LPI 22:6

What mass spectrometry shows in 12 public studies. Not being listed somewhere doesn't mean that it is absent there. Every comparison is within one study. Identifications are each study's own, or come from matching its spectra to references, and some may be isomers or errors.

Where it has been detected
* blood serum (Mus musculus)  4 studies
* cerebral cortex (Homo sapiens)  1 study
* blood plasma (Homo sapiens)  1 study
* breast cancer cell lines (Homo sapiens)  1 study
* liver (Mus musculus)  1 study
* hippocampus (Mus musculus)  1 study
* medial prefrontal cortex (Mus musculus)  1 study
* skeletal muscle (Mus musculus)  1 study
* heart (Mus musculus)  1 study

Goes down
* intratracheal LPS (8 h) vs saline — serum of male C57BL/6 mice — 1.9-fold (n=5)
* nicotinamide riboside chow (8 weeks) vs control chow, Taz knockout — heart of mice — 4-fold (n=6)